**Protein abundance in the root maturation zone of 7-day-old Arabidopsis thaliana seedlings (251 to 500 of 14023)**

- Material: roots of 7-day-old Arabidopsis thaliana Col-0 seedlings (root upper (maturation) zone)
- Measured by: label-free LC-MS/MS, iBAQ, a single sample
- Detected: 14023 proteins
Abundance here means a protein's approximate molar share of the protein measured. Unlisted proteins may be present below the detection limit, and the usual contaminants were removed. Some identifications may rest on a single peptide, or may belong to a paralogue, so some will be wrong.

At3g47520 (Malate dehydrogenase, chloroplastic) [Q9SN86]: 0.079%; RGP2 (UDP-arabinopyranose mutase 2) [Q9LFW1]: 0.079%; PCAP1 (Plasma membrane-associated cation-binding protein 1) [Q96262]: 0.079%; PGD3 (6-phosphogluconate dehydrogenase, decarboxylating 3, chloroplastic) [Q9FFR3]: 0.079%; At3g17020 (AT3g17020/K14A17_14) [AT3G17020]: 0.078%; PBA1 (Proteasome subunit beta type-6) [Q8LD27]: 0.077%; RPS27AB (Ubiquitin-ribosomal protein eS31y fusion protein) [P59232]: 0.077%; GSTF8 (Glutathione S-transferase F8, chloroplastic) [Q96266]: 0.077%; FBA3 (Fructose-bisphosphate aldolase 3, chloroplastic) [Q9ZU52]: 0.077%; CAD4 (Cinnamyl alcohol dehydrogenase 4) [P48523]: 0.077%; NDPK3 (Nucleoside diphosphate kinase III, chloroplastic/mitochondrial) [O49203]: 0.076%; ACCT2 (Acetyl-CoA acetyltransferase 2) [Q8S4Y1]: 0.076%.
At3g12390 (Nascent polypeptide-associated complex subunit alpha-like protein 1) [Q9LHG9]: 0.076%; MDAR1 (Monodehydroascorbate reductase 1, peroxisomal) [Q9LFA3]: 0.076%; RPL34B (Large ribosomal subunit protein eL34y) [Q9FE65]: 0.076%; AT5G44020: 0.076%; PME3 (Pectinesterase/pectinesterase inhibitor 3) [O49006]: 0.075%; POP2 (Gamma-aminobutyrate transaminase POP2, mitochondrial) [Q94CE5]: 0.074%; RPS2B (Small ribosomal subunit protein uS5y/uS5u/uS5v) [Q93VB8]: 0.074%; At2g20420 (Succinate--CoA ligase [ADP-forming] subunit beta, mitochondrial) [O82662]: 0.074%; AT5G13420: 0.073%; IIL1 (3-isopropylmalate dehydratase large subunit, chloroplastic) [Q94AR8]: 0.073%; PSAT1 (Phosphoserine aminotransferase 1, chloroplastic) [Q96255]: 0.073%; RPS18A (Small ribosomal subunit protein uS13z/uS13y/uS13x) [P34788]: 0.073%.
At5g23830 (MD-2-related lipid-recognition domain-containing protein) [AT5G23830]: 0.072%; RPL37C (Large ribosomal subunit protein eL37x) [Q8LEM8]: 0.072%; DTC (Mitochondrial dicarboxylate/tricarboxylate transporter DTC) [Q9C5M0]: 0.072%; FLA7 (Fasciclin-like arabinogalactan protein 7) [Q9SJ81]: 0.071%; SAM2 (S-adenosylmethionine synthase 2) [P17562]: 0.071%; RPL4A (Large ribosomal subunit protein uL4z) [Q9SF40]: 0.071%; IDH1 (Isocitrate dehydrogenase [NAD] regulatory subunit 1, mitochondrial) [Q8LFC0]: 0.071%; AAE3 (Oxalate--CoA ligase) [Q9SMT7]: 0.071%; CPN20 (20 kDa chaperonin, chloroplastic) [O65282]: 0.071%; RFNR2 (Ferredoxin--NADP reductase, root isozyme 2, chloroplastic) [Q9S9P8]: 0.071%; PDIL1-4 (Protein disulfide isomerase-like 1-4) [Q9FF55]: 0.071%; VHA-E1 (V-type proton ATPase subunit E1) [Q39258]: 0.071%.
CHC2 (Clathrin heavy chain 2) [Q0WLB5]: 0.07%; CWINV1 (Beta-fructofuranosidase, insoluble isoenzyme CWINV1) [Q43866]: 0.07%; XERO2 (Dehydrin Xero 2) [P42758]: 0.07%; CAT2 (Catalase-2) [P25819]: 0.07%; HSP70-14 (Heat shock 70 kDa protein 14) [Q9S7C0]: 0.069%; TIM (Triosephosphate isomerase, chloroplastic) [Q9SKP6]: 0.069%; GAD1 (Glutamate decarboxylase 1) [Q42521]: 0.069%; CRT1 (Calreticulin-1) [O04151]: 0.069%; RPL38A (Large ribosomal subunit protein eL38z/eL38y) [O22860]: 0.069%; GLL23 (Inactive GDSL esterase/lipase-like protein 23) [Q8W4H8]: 0.068%; RPL32B (Large ribosomal subunit protein eL32y) [Q9FHG2]: 0.068%; RPL6A (Large ribosomal subunit protein eL6z) [Q9FZ76]: 0.068%.
ATPC (ATP synthase subunit gamma, mitochondrial) [Q96250]: 0.068%; At2g36580 (Pyruvate kinase) [AT2G36580]: 0.068%; At5g13850 (Nascent polypeptide-associated complex subunit alpha-like protein 3) [Q6ICZ8]: 0.068%; SIR (Assimilatory sulfite reductase (ferredoxin), chloroplastic) [Q9LZ66]: 0.067%; GPX6 (Probable phospholipid hydroperoxide glutathione peroxidase 6, mitochondrial) [O48646]: 0.067%; RPL10AA (Large ribosomal subunit protein uL1z) [Q8VZB9]: 0.067%; PRXIIF (Peroxiredoxin-2F, mitochondrial) [Q9M7T0]: 0.067%; ATX1 (Copper transport protein ATX1) [Q94BT9]: 0.066%; RPS20B (Small ribosomal subunit protein uS10y) [Q9STY6]: 0.066%; RACK1C (Small ribosomal subunit protein RACK1x) [Q9LV28]: 0.066%; ASP1 (Aspartate aminotransferase, mitochondrial) [P46643]: 0.066%; MS2 (5-methyltetrahydropteroyltriglutamate--homocysteine methyltransferase 2) [Q9SRV5]: 0.066%.
UCR1-1 (Cytochrome b-c1 complex subunit Rieske-1, mitochondrial) [Q94JS0]: 0.066%; ALDH2C4 (Aldehyde dehydrogenase family 2 member C4) [Q56YU0]: 0.065%; PIP1-2 (Aquaporin PIP1-2) [Q06611]: 0.065%; AT5G14030: 0.065%; HSP70-9 (Heat shock 70 kDa protein 9, mitochondrial) [Q8GUM2]: 0.065%; PER37 (Peroxidase 37) [Q9LDN9]: 0.065%; PDF2.3 (Defensin-like protein 1) [Q9ZUL7]: 0.065%; NIT1 (Nitrilase 1) [P32961]: 0.065%; PME18 (Pectinesterase/pectinesterase inhibitor 18) [Q1JPL7]: 0.064%; RPL27B (Large ribosomal subunit protein eL27y) [Q8LCL3]: 0.064%; SDH2-1 (Succinate dehydrogenase [ubiquinone] iron-sulfur subunit 1, mitochondrial) [Q8LBZ7]: 0.064%; SPDSYN1 (Spermidine synthase 1) [Q9ZUB3]: 0.064%.
CCT8 (T-complex protein 1 subunit theta) [Q94K05]: 0.063%; RPL34A (Large ribosomal subunit protein eL34z) [Q42351]: 0.063%; At3g24170 (Glutathione reductase, cytosolic) [P48641]: 0.063%; ATJ3 (Chaperone protein dnaJ 3) [Q94AW8]: 0.063%; PAL1 (Phenylalanine ammonia-lyase 1) [P35510]: 0.063%; BTF3 (Basic transcription factor 3) [Q9SMW7]: 0.063%; At4g10480 (Nascent polypeptide-associated complex subunit alpha-like protein 4) [Q9SZY1]: 0.063%; RIDA (Reactive Intermediate Deaminase A, chloroplastic) [Q94JQ4]: 0.063%; At5g13450 (ATP synthase subunit O, mitochondrial) [Q96251]: 0.063%; DIR6 (Dirigent protein 6) [Q9SUQ8]: 0.063%; CBR1 (NADH--cytochrome b5 reductase 1) [Q9ZNT1]: 0.063%; SDH6 (Succinate dehydrogenase subunit 6, mitochondrial) [Q941A6]: 0.062%.
PFP-BETA1 (Pyrophosphate--fructose 6-phosphate 1-phosphotransferase subunit beta 1) [Q8W4M5]: 0.062%; DIR13 (Dirigent protein 13) [Q9T017]: 0.062%; CNX1 (Calnexin homolog 1) [P29402]: 0.062%; CHI1 (Chalcone--flavanone isomerase 1) [P41088]: 0.062%; ENO1 (Enolase 1, chloroplastic) [Q9C9C4]: 0.062%; RPS14A (Small ribosomal subunit protein uS11z) [Q9SIH0]: 0.062%; RPN11 (26S proteasome non-ATPase regulatory subunit 14 homolog) [Q9LT08]: 0.061%; KAS1 (3-oxoacyl-[acyl-carrier-protein] synthase I, chloroplastic) [P52410]: 0.061%; FKBP62 (Peptidyl-prolyl cis-trans isomerase FKBP62) [Q38931]: 0.06%; At5g52840 (Probable NADH dehydrogenase [ubiquinone] 1 alpha subcomplex subunit 5, mitochondrial) [Q9FLX7]: 0.06%; RPS25E (Small ribosomal subunit protein eS25w) [Q9T029]: 0.059%; NIR1 (Ferredoxin--nitrite reductase, chloroplastic) [Q39161]: 0.059%.
PIP2-7 (Aquaporin PIP2-7) [P93004]: 0.058%; AMC4 (Metacaspase-4) [O64517]: 0.058%; PAB2 (Polyadenylate-binding protein 2) [P42731]: 0.058%; CYP20-1 (Peptidyl-prolyl cis-trans isomerase CYP20-1) [Q9SP02]: 0.058%; At5g08530 (NADH dehydrogenase [ubiquinone] flavoprotein 1, mitochondrial) [Q9FNN5]: 0.058%; IDH5 (Isocitrate dehydrogenase [NAD] catalytic subunit 5, mitochondrial) [Q945K7]: 0.058%; PER44 (Peroxidase 44) [Q93V93]: 0.058%; At1g04170 (protein-synthesizing GTPase) [AT1G04170]: 0.058%; ACO1 (Aconitate hydratase 1) [Q42560]: 0.058%; SBT1.8 (Subtilisin-like protease SBT1.8) [Q9ZUF6]: 0.058%; PDIL2-1 (Protein disulfide-isomerase like 2-1) [O22263]: 0.057%; At3g13930 (Dihydrolipoyllysine-residue acetyltransferase component 2 of pyruvate dehydrogenase complex, mitochondrial) [Q8RWN9]: 0.057%.
ACLB-2 (ATP-citrate synthase beta chain protein 2) [Q9FGX1]: 0.057%; MLP28 (MLP-like protein 28) [Q9SSK9]: 0.057%; BTR1 (Protein BTR1) [Q9LZ82]: 0.056%; ROSY1 (MD-2-related lipid-recognition protein ROSY1) [Q9AST8]: 0.056%; LPD1 (Dihydrolipoyl dehydrogenase 1, mitochondrial) [Q9M5K3]: 0.056%; GDI1 (Guanosine nucleotide diphosphate dissociation inhibitor 1) [Q96254]: 0.056%; RD19A (Cysteine protease RD19A) [P43296]: 0.056%; GRF4 (14-3-3-like protein GF14 phi) [P46077]: 0.056%; At1g73230 (Nascent polypeptide-associated complex subunit beta) [Q9CAT7]: 0.056%; SBT4.12 (Subtilisin-like protease SBT4.12) [Q8L7D2]: 0.056%; CYTB5-E (Cytochrome b5 isoform E) [Q42342]: 0.055%; RD21B (Probable cysteine protease RD21B) [Q9FMH8]: 0.055%.
At4g16260 (Probable glucan endo-1,3-beta-glucosidase At4g16260) [Q8VZJ2]: 0.055%; At3g22845 (Transmembrane emp24 domain-containing protein p24beta3) [Q9LIL4]: 0.055%; MSD1 (Superoxide dismutase [Mn] 1, mitochondrial) [O81235]: 0.054%; HINT1 (Adenylylsulfatase HINT1) [Q8GUN2]: 0.054%; CBR2 (NADH-cytochrome b5 reductase-like protein) [P83291]: 0.054%; CBSX3 (CBS domain-containing protein CBSX3, mitochondrial) [Q9LEV3]: 0.053%; RPL19C (Large ribosomal subunit protein eL19y) [P49693]: 0.053%; TUBB6 (Tubulin beta-6 chain) [P29514]: 0.053%; AT2S4 (2S seed storage protein 4) [P15460]: 0.053%; E1 ALPHA (Pyruvate dehydrogenase E1 component subunit alpha-1, mitochondrial) [P52901]: 0.053%; SSL12 (Protein STRICTOSIDINE SYNTHASE-LIKE 12) [P94111]: 0.053%; UCRY (Cytochrome b-c1 complex subunit 10, mitochondrial) [Q94K78]: 0.053%.
IGMT5 (Indole glucosinolate O-methyltransferase 5) [Q9SRD4]: 0.053%; GLY3 (Persulfide dioxygenase ETHE1 homolog, mitochondrial) [Q9C8L4]: 0.053%; ACBP6 (Acyl-CoA-binding domain-containing protein 6) [P57752]: 0.052%; At5g11200 (RNA helicase) [AT5G11200]: 0.052%; CSD1 (Superoxide dismutase [Cu-Zn] 1) [P24704]: 0.052%; RPP2B (Large ribosomal subunit protein P2y) [Q9SLF7]: 0.052%; RPS10C (Small ribosomal subunit protein eS10x) [Q9LTF2]: 0.052%; ASP5 (Aspartate aminotransferase, chloroplastic) [P46248]: 0.052%; At2g20360 (NADH dehydrogenase [ubiquinone] 1 alpha subcomplex subunit 9, mitochondrial) [Q9SK66]: 0.051%; PCNA (Proliferating cellular nuclear antigen 1) [Q9M7Q7]: 0.051%; CCT7 (T-complex protein 1 subunit eta) [Q9SF16]: 0.051%; EMB1467 (NADH dehydrogenase [ubiquinone] iron-sulfur protein 1, mitochondrial) [Q9FGI6]: 0.051%.
UGD2 (UDP-glucose 6-dehydrogenase 2) [Q9LIA8]: 0.051%; GRXC4 (Glutaredoxin-C4) [Q8LFQ6]: 0.051%; CYP73A5 (Trans-cinnamate 4-monooxygenase) [P92994]: 0.051%; RBG8 (Glycine-rich RNA-binding protein 8) [Q03251]: 0.051%; GSTF10 (Glutathione S-transferase F10) [P42761]: 0.051%; At5g05010 (Coatomer subunit delta) [Q93Y22]: 0.05%; GLT1 (Glutamate synthase 1 [NADH], chloroplastic) [Q9LV03]: 0.05%; MVD1 (Diphosphomevalonate decarboxylase MVD1, peroxisomal) [O23722]: 0.05%; At4g02580 (NADH dehydrogenase [ubiquinone] flavoprotein 2, mitochondrial) [O22769]: 0.05%; At3g23600 (Dienelactone hydrolase domain-containing protein) [AT3G23600]: 0.049%; EMB1144 (Chorismate synthase, chloroplastic) [P57720]: 0.049%; At5g20950 (Beta-D-glucan exohydrolase-like protein) [AT5G20950]: 0.049%.
PAP26 (Bifunctional purple acid phosphatase 26) [Q949Y3]: 0.049%; RPL35AB (Large ribosomal subunit protein eL33z) [Q9FZH0]: 0.049%; GAMMACA3 (Gamma carbonic anhydrase 3, mitochondrial) [Q94AU7]: 0.049%; CYSC1 (Bifunctional L-3-cyanoalanine synthase/cysteine synthase C1, mitochondrial) [Q9S757]: 0.049%; PAG1 (Proteasome subunit alpha type-3) [O23715]: 0.049%; At1g10590 (At1g10590/F20B24_1) [AT1G10590]: 0.048%; CPN60A1 (Chaperonin 60 subunit alpha 1, chloroplastic) [P21238]: 0.048%; At3g11780 (MD-2-related lipid recognition domain-containing protein / ML domain-containing protein) [AT3G11780]: 0.048%; At3g55410 (2-oxoglutarate dehydrogenase, E1 subunit-like protein) [AT3G55410]: 0.048%; TSN1 (Ribonuclease TUDOR 1) [Q8VZG7]: 0.048%; NSP2 (Thiohydroximate-O-sulfate sulfur/sulfate-lyase (nitrile-forming) NSP2) [O49326]: 0.048%; At2g20760 (Clathrin light chain 1) [Q9SKU1]: 0.048%.
AT5G56350: 0.048%; TIF3F1 (Eukaryotic translation initiation factor 3 subunit F) [O04202]: 0.048%; At4g13180 (Uncharacterized protein) [AT4G13180]: 0.047%; At1g15270 (Uncharacterized protein At1g15270) [AT1G15270]: 0.047%; GDCST (Aminomethyltransferase, mitochondrial) [O65396]: 0.047%; RPL13AB (Large ribosomal subunit protein uL13y) [Q9LRX8]: 0.047%; PYRE-F (Uridine 5'-monophosphate synthase) [Q42586]: 0.047%; RFNR1 (Ferredoxin--NADP reductase, root isozyme 1, chloroplastic) [Q9M0V6]: 0.047%; STR16 (Thiosulfate sulfurtransferase 16, chloroplastic) [Q39129]: 0.047%; CYP19-3 (Peptidyl-prolyl cis-trans isomerase CYP19-3) [Q38867]: 0.047%; RPL36A (Large ribosomal subunit protein eL36z) [O80929]: 0.047%; RPL13AA (Large ribosomal subunit protein uL13z) [Q9SFU1]: 0.046%.
CCT4 (T-complex protein 1 subunit delta) [Q9LV21]: 0.046%; AVP1 (Pyrophosphate-energized vacuolar membrane proton pump 1) [P31414]: 0.046%; At3g07230 (Wound-induced basic protein) [AT3G07230]: 0.046%; DIR20 (Dirigent protein 20) [Q9C891]: 0.046%; CHS (Chalcone synthase) [P13114]: 0.046%; PBF1 (Proteasome subunit beta type-1) [P42742]: 0.046%; HAC1 (Protein HIGH ARSENIC CONTENT 1, mitochondrial) [Q8RUD6]: 0.046%; SSU3 (3-isopropylmalate dehydratase small subunit 3) [Q9LYT7]: 0.045%; PER72 (Peroxidase 72) [Q9FJZ9]: 0.045%; TUBB4 (Tubulin beta-4 chain) [P24636]: 0.045%; TIL (Temperature-induced lipocalin-1) [Q9FGT8]: 0.045%; PDIL1-2 (Protein disulfide isomerase-like 1-2) [Q9SRG3]: 0.045%.
At2g21620 ((thale cress) hypothetical protein) [AT2G21620]: 0.045%; MOD1 (Enoyl-[acyl-carrier-protein] reductase [NADH], chloroplastic) [Q9SLA8]: 0.045%; At3g62120 (Proline--tRNA ligase, cytoplasmic) [Q9M1R2]: 0.045%; At4g31480 (Coatomer subunit beta-1) [Q9SV21]: 0.045%; RICE1 (Protein RISC-INTERACTING CLEARING 3'-5' EXORIBONUCLEASE 1) [Q9SF21]: 0.045%; RPS24A (Small ribosomal subunit protein eS24z) [Q9SS17]: 0.044%; At5g44380 (Berberine bridge enzyme-like 24) [Q9FKV0]: 0.044%; At2g20490 (H/ACA ribonucleoprotein complex subunit 3-like protein) [Q93XX8]: 0.044%; GRF10 (14-3-3-like protein GF14 epsilon) [P48347]: 0.044%; PAE1 (Proteasome subunit alpha type-5-A) [O81149]: 0.044%; PYD1 (Dihydropyrimidine dehydrogenase (NADP(+)), chloroplastic) [Q9LVI9]: 0.044%; GDI2 (Guanosine nucleotide diphosphate dissociation inhibitor 2) [O24653]: 0.044%.
RBP45C (Polyadenylate-binding protein RBP45C) [Q93W34]: 0.044%; TIR (Toll/interleukin-1 receptor-like protein) [Q9SSN3]: 0.044%; At4g25900 (glucose-6-phosphate 1-epimerase) [AT4G25900]: 0.044%; At4g23895 (AT4G23895 protein) [AT4G23895]: 0.043%; RPL22B (Large ribosomal subunit protein eL22z) [Q9M9W1]: 0.043%; PAF1 (Proteasome subunit alpha type-1-A) [P34066]: 0.043%; OST48 (Dolichyl-diphosphooligosaccharide--protein glycosyltransferase 48 kDa subunit) [Q944K2]: 0.043%; PRXIIE (Peroxiredoxin-2E, chloroplastic) [Q949U7]: 0.043%; VHA-a3 (V-type proton ATPase subunit a3) [Q8W4S4]: 0.043%; GLPK (Glycerol kinase) [Q9M8L4]: 0.043%; RPS7A (Small ribosomal subunit protein eS7z) [Q9C514]: 0.043%; FKBP15-1 (Peptidyl-prolyl cis-trans isomerase FKBP15-1) [Q38935]: 0.043%.
CPN60B1 (Chaperonin 60 subunit beta 1, chloroplastic) [P21240]: 0.043%; HSP70-6 (Heat shock 70 kDa protein 6, chloroplastic) [Q9STW6]: 0.042%; PBG1 (Proteasome subunit beta type-4) [Q7DLR9]: 0.042%; AT1G70770: 0.042%; GAMMACAL1 (Gamma carbonic anhydrase-like 1, mitochondrial) [Q9FMV1]: 0.042%; RPL7C (Large ribosomal subunit protein uL30x) [P60039]: 0.042%; At1g09640 (Probable elongation factor 1-gamma 1) [O04487]: 0.042%; GSTF2 (Glutathione S-transferase F2) [P46422]: 0.041%; AAC2 (ADP,ATP carrier protein 2, mitochondrial) [P40941]: 0.041%; UGP1 (UTP--glucose-1-phosphate uridylyltransferase 1) [P57751]: 0.041%; XTH31 (Xyloglucan endotransglucosylase/hydrolase protein 31) [P93046]: 0.041%; RPS16C (Small ribosomal subunit protein uS9x) [Q42340]: 0.041%.
PBB1 (Proteasome subunit beta type-7-A) [O23710]: 0.041%; SPR1 (Protein SPIRAL1) [Q9SJW3]: 0.041%; RGP1 (UDP-arabinopyranose mutase 1) [Q9SRT9]: 0.041%; ASP3 (Aspartate aminotransferase 3, chloroplastic) [P46644]: 0.041%; At5g55070 (Dihydrolipoyllysine-residue succinyltransferase component of 2-oxoglutarate dehydrogenase complex 1, mitochondrial) [Q9FLQ4]: 0.041%; JAL16 (Jacalin-related lectin 16) [O80735]: 0.041%; At1g60710 (Probable aldo-keto reductase 4) [Q93ZN2]: 0.04%; LYSA2 (Diaminopimelate decarboxylase 2, chloroplastic) [Q94A94]: 0.04%; PPC1 (Phosphoenolpyruvate carboxylase 1) [Q9MAH0]: 0.04%; THFS (Formate--tetrahydrofolate ligase) [Q9SPK5]: 0.04%; HACL (2-hydroxyacyl-CoA lyase) [Q9LF46]: 0.04%; At4g24830 (Argininosuccinate synthase, chloroplastic) [Q9SZX3]: 0.04%.
PDIL1-3 (Protein disulfide isomerase-like 1-3) [Q8VX13]: 0.04%; UEV1C (Ubiquitin-conjugating enzyme E2 variant 1C) [Q9SJ44]: 0.04%; JAL20 (Jacalin-related lectin 20) [O80998]: 0.04%; RPT6A (26S proteasome regulatory subunit 8 homolog A) [Q9C5U3]: 0.04%; At1g14810 (Semialdehyde dehydrogenase family protein) [AT1G14810]: 0.04%; RPL31B (Large ribosomal subunit protein eL31y) [Q9STR1]: 0.04%; HSP70-10 (Heat shock 70 kDa protein 10, mitochondrial) [Q9LDZ0]: 0.04%; PER39 (Peroxidase 39) [Q9SUT2]: 0.04%; At1g20050 (Probable 3-beta-hydroxysteroid-Delta(8),Delta(7)-isomerase) [O48962]: 0.04%; DIM (Delta(24)-sterol reductase) [Q39085]: 0.04%.